## SE 29:1_18:2

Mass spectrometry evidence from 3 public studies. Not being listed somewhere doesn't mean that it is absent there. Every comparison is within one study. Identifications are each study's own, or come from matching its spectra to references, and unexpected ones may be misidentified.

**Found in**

  root (Arabidopsis thaliana); 2 studies
  seed (Arabidopsis thaliana); 1 study
  shoot (Arabidopsis thaliana); 1 study